# N-Acetylhistidine

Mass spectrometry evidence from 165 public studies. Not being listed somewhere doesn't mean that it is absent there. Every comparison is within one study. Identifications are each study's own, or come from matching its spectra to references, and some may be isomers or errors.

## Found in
- blood plasma (Homo sapiens)	16 studies
- feces (Mus musculus)	13 studies
- feces (Homo sapiens)	12 studies
- blood serum (Mus musculus)	12 studies
- urine (Homo sapiens)	9 studies
- blood serum (Homo sapiens)	8 studies
- liver (Mus musculus)	8 studies
- blood plasma (Mus musculus)	6 studies
- brain (Mus musculus)	5 studies
- cecal contents (Mus musculus)	4 studies
- blood serum (Rattus norvegicus)	4 studies
- hippocampus (Mus musculus)	3 studies
- blood serum (Sus scrofa)	3 studies
- intestinal contents (Cyprinus carpio)	2 studies
- head (Drosophila melanogaster)	2 studies
- cecal contents (Gallus gallus)	2 studies
- breast milk (Homo sapiens)	2 studies
- cerebral cortex (Mus musculus)	2 studies
- heart (Mus musculus)	2 studies
- intestinal contents (Mus musculus)	2 studies
- liver (Oncorhynchus mykiss)	2 studies
- grain (Oryza sativa)	2 studies
- longissimus dorsi muscle (Ovis aries)	2 studies
- intestinal contents (Acrossocheilus fasciatus)	1 study
- leaf (Amaranthus caudatus)	1 study
- seed (Amaranthus caudatus)	1 study
- leaf (Amaranthus cruentus)	1 study
- leaf (Amaranthus hypochondriacus)	1 study
- skeletal muscle (Capra hircus)	1 study
- hindgut (Cyprinus carpio)	1 study
- hindgut (Cyprinus carpio with Aeromonas hydrophila)	1 study
- whole body (Drosophila melanogaster)	1 study
- liver (Eleutheronema tetradactylum)	1 study
- brain (Eleutheronema tetradactylum)	1 study
- intestine (Eleutheronema tetradactylum)	1 study
- blood serum (Felis catus)	1 study
- feces (Felis catus)	1 study
- lung (Gallus gallus)	1 study
- lung (Gallus gallus with Avian orthoavulavirus 1)	1 study
- blood serum (Gallus gallus)	1 study
- breast muscle (Gallus gallus)	1 study
- cecum (Gallus gallus)	1 study
- HEK293 cells (Homo sapiens)	1 study
- saliva (Homo sapiens)	1 study
- HAP1 cells (Homo sapiens)	1 study
- colostrum (Homo sapiens)	1 study
- nasal lavage fluid (Homo sapiens)	1 study
- sputum (Homo sapiens)	1 study
- skin (Homo sapiens)	1 study
- patient-derived xenograft tumor (Homo sapiens with Mus musculus)	1 study
- breast tumor (Homo sapiens)	1 study
- meconium (Homo sapiens)	1 study
- uterine fluid (Homo sapiens)	1 study
- MCF-7 cells (Homo sapiens)	1 study
- MDA-MB-231 cells (Homo sapiens)	1 study
- glioblastoma xenograft (Homo sapiens with Mus musculus)	1 study
- colorectum (Homo sapiens)	1 study
- pancreas (Homo sapiens)	1 study
- Panc 10.05 cells (Homo sapiens)	1 study
- ISE6 cells (Ixodes scapularis)	1 study
- ISE6 cells (Ixodes scapularis with Anaplasma phagocytophilum)	1 study
- ISE6 cells (Ixodes scapularis with Borrelia burgdorferi)	1 study
- ISE6 cells (Ixodes scapularis with Rickettsia buchneri)	1 study
- intestinal contents (Larimichthys crocea)	1 study
- anterior insular cortex (Macaca fascicularis)	1 study
- parietal cortex (Macaca fascicularis)	1 study
- primary visual cortex (Macaca fascicularis)	1 study
- colon (Macaca fascicularis)	1 study
- seed (Medicago truncatula)	1 study
- feces (Mus musculus with Romboutsia ilealis)	1 study
- heart left ventricle (Mus musculus)	1 study
- hepatocellular carcinoma (Mus musculus)	1 study
- intestine (Mus musculus)	1 study
- colonic contents (Mus musculus)	1 study
- stomach (Mus musculus)	1 study
- epididymal white adipose tissue (Mus musculus)	1 study
- skeletal muscle (Mus musculus)	1 study
- visceral white adipose tissue (Mus musculus)	1 study
- prostate (Mus musculus)	1 study
- placenta (Mus musculus)	1 study
- fetal serum (Mus musculus)	1 study
- striatum (Mus musculus)	1 study
- quadriceps muscle (Mus musculus)	1 study
- longissimus dorsi muscle (Oryctolagus cuniculus)	1 study
- cecal content (Rattus norvegicus)	1 study
- urine (Rattus norvegicus)	1 study
- feces (Rhinolophus ferrumequinum)	1 study
- cultured cells (Saccharomyces cerevisiae)	1 study
- liver (Silurus meridionalis)	1 study
- intestinal contents (Siniperca chuatsi)	1 study
- cultured cells (Staphylococcus aureus)	1 study
- biceps femoris muscle (Sus scrofa)	1 study
- blood plasma (Sus scrofa)	1 study
- milk (Sus scrofa)	1 study
- longissimus dorsi muscle (Sus scrofa)	1 study
- leaf (Vitis vinifera)	1 study
- supragingival dental plaque (microbial community with Homo sapiens)	1 study

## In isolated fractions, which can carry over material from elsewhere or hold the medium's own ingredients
- cultured cells, culture medium (Enterococcus faecalis)	1 study
- cultured cells, culture medium (Morganella morganii)	1 study
- cultured cells, culture medium (Proteus mirabilis)	1 study
- cultured cells, culture medium (Providencia stuartii)	1 study
- cultured cells, culture medium (Staphylococcus aureus)	1 study

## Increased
- acute GvHD onset vs no GvHD, both after allogeneic stem cell transplant — EDTA blood plasma of adults — 1.7× (n=12)
- transplant recipients at acute GvHD onset vs healthy sibling donors — EDTA blood plasma of adults — 1.6× (n=12)
- oxymatrine 160 mg/kg (8 weeks) vs untreated, both on high-fat diet — serum of Sprague-Dawley rats — 1.8× (n=6)
- Charles River (hyperparasitemia-susceptible) vs Jackson (resistant) vendor mice — cecal content of 7-week-old female C57BL/6 mice — 1.9× (n=6)
- inflammatory bowel disease vs healthy controls — human feces — 6.7× (n=43)
- black rice varieties vs brown rice varieties — mature unmilled grains of Asian rice (Oryza sativa) varieties — 7.2× (n=4)
- red rice varieties vs brown rice varieties — mature unmilled grains of Asian rice (Oryza sativa) varieties — 7.3× (n=4)
- NAT16 overexpression vs mock, in wild-type cells — human HAP1 cells — 510× (n=5)
- NAT16 re-expression vs mock, in NAT16 knockout cells — human HAP1 cells — 6400× (n=5)
- postnatal day 56 vs postnatal day 21, vehicle-treated — liver of C57BL/6 mice — 1.8× (n=6)
- yogurt (fermented) vs non-fermented milk — lyophilized dairy products made from cow's milk — quantified only in yogurt (n=5)
- KMT9α siRNA knockdown vs control siRNA (72 h) — human PC-3M prostate cancer cells — quantified only in KMT9α knockdown (n=6)

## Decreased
- postnatal day 56 vs postnatal day 21, vehicle-treated — mid-brain segment including basal ganglia of C57BL/6 mice — 2.2× (n=6)
- non-absorbable antibiotics vs saline, both after total lung irradiation — feces of mice — 1.8× (n=6)
- high-fat diet vs control diet — feces of mice — 3.1× (n=3)
- multiplex Hd2/Hd4/Hd5/GS3/GN1a/Sd1 mutant vs wild type — dehusked grain of Hassawi red rice (Oryza sativa) — 2.1× (n=3)
- cultivar Emerald Tassels vs Coral Fountain — leaves of 2-month-old greenhouse-grown Amaranthus caudatus plants — 2× (n=3)
- high-fat diet vs standard diet, NQO1 transgenic — liver of adult male C57BL/6J mice — 1.6× (n=5)
- high altitude (4250 m) vs low altitude (2960 m) population — liver of adult male wild toad-headed lizards (Phrynocephalus vlangalii) — 1.6× (n=10)
- high sugar diet (7 days) vs control diet, both refed with glucose — bodies (thorax and abdomen) of adult male Drosophila melanogaster (w1118CS) — 2.4× (n=5)